**TG 16:0_16:1_18:0**

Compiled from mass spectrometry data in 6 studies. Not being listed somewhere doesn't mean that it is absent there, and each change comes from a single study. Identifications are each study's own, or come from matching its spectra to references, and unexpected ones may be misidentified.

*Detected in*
- CHO DG44 cells (Cricetulus griseus)	1 study
- colorectal tumor (Homo sapiens)	1 study
- blood serum (Homo sapiens)	1 study
- OVCAR-8 cells (Homo sapiens)	1 study
- cultured cells (Mycobacterium smegmatis)	1 study
- cultured cells (Mycolicibacterium smegmatis)	1 study

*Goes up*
- human OVCAR-8 ovarian carcinoma cells | MBOAT7 sgRNA vs non-targeting sgRNA, both with empty vector | 1.6-fold (n=3)